**Negative-mode metabolites in plasma of Holstein dairy cows on the day of calving**

Blood plasma was taken from the tail vein of Holstein cows on the day they calved and surveyed by untargeted reverse-phase LC-MS/MS in negative ion mode. These cows were the unsupplemented control group of a trial in which other cows received chromium propionate, a trivalent chromium source thought to improve insulin sensitivity, for three weeks before calving. Calving is a period of negative energy balance, when cows mobilize body fat and raise circulating ketone bodies.

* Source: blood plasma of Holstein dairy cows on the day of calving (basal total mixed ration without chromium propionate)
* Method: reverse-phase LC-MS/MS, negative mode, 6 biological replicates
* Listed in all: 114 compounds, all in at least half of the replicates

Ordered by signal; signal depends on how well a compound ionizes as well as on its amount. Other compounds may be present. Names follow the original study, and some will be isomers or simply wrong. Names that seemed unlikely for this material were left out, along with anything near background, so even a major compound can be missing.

Rank,Molecule
1,Stearic acid
2,Hippuric acid
3,LPC 16:0
4,Ketoleucine
5,LPC 18:0
6,LPC 18:1
7,3-Hydroxybutyric acid
8,LPC 18:2
9,Arachidonic acid
10,Phenylacetylglycine
11,Pentadecanoic acid
12,2-Hydroxy-3-methylbutyric acid
13,Glycocholic acid
14,Indoxyl sulfate
15,Uric acid
16,Dihomo-gamma-linolenic acid
17,Isovalerylglycine
18,Adrenic acid
19,Deoxycholic acid
20,LPC 20:4
21,Taurochenodeoxycholic acid
22,LPC 16:1
23,Glucose
24,Azelaic acid
25,3-Methyl-2-oxobutanoic acid
26,Glycodeoxycholic acid
27,Docosapentaenoic acid
28,Docosahexaenoic acid
29,LPC 18:3
30,LPE 18:2
31,EPA
32,Allantoin
33,4-Hydroxyphenyllactic acid
34,Isobutyrylglycine
35,LPC 14:0
36,LPE 18:1
37,Tiglylglycine
38,FA 20:2
39,Indolelactic acid
40,Glutamine
41,FA 20:1
42,Tyrosine
43,LPC 17:0
44,LPC 17:1
45,LPE 18:0
46,LPE 20:4
47,FA 22:5
48,4-Acetamidobutanoic acid
49,Acetylglycine
50,Taurine
51,LPC 20:5
52,Threonic acid
53,LPC 22:4
54,Uridine
55,LPC 15:0
56,LPC 20:3
57,LPC O-16:0
58,"9,10-DiHOME"
59,Ethylmalonic acid
60,Glutamic acid
61,gamma-Glu-Leu
62,Gluconic acid
63,Ornithine
64,Citrulline
65,2-Oxoglutaric acid
66,LPE O-18:0
67,Pseudouridine
68,LPE O-16:1
69,N-Acetylleucine
70,N-Acetylphenylalanine
71,LPE O-18:1
72,LPE 22:5
73,LPI 20:4
74,LPE 20:3
75,LPC 20:2
76,Desaminotyrosine
77,LPE 18:3
78,4-Hydroxyphenylpyruvic acid
79,PC O-18:1_20:4
80,Estrone sulfate
81,LPI 18:1
82,Deoxyuridine
83,2-Aminoadipic acid
84,Hydrocinnamic acid
85,Chenodeoxycholic acid
86,LPC 22:5
87,LPI 20:3
88,PC 18:0_22:6
89,PE O-16:1_18:1
90,LPC 22:6
91,Threonine
92,PC 15:0_18:1
93,LPE 20:5
94,Carnosine
95,LPI 16:0
96,Arginine
97,LPE 22:4
98,2-Methylguanosine
99,LPE 16:1
100,LPI 18:2
101,N-Acetyltryptophan
102,LPA 16:0
103,Glyceric acid
104,Lauric acid
105,3-Methoxy-4-hydroxyphenylglycol sulfate
106,PC 14:0_18:2
107,SM 34:1;O3
108,PE O-16:1_18:2
109,LPE 17:0
110,Serine
111,N-Acetyltyrosine
112,Xanthine
113,PE O-16:1_22:5
114,Equol

Glycine conjugates such as hippuric acid, phenylacetylglycine, isovalerylglycine and isobutyrylglycine are prominent; in ruminants these come largely from rumen microbial breakdown of dietary aromatics and branched-chain amino acids. Free fatty acids, lysophosphatidylcholines and the ketone body 3-hydroxybutyric acid also rank high, which fits fat mobilization around calving. Estrone sulfate, a placental estrogen, and equol, a microbial product of dietary isoflavones, are among the detected compounds.